Enterolactone glucuronide

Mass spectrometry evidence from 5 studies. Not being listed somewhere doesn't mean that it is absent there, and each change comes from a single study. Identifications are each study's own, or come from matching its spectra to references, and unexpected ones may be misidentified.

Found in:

- urine (Homo sapiens): 2 studies
- blood serum (Bos taurus): 1 study
- blood plasma (Homo sapiens): 1 study
- blood serum (Ovis aries): 1 study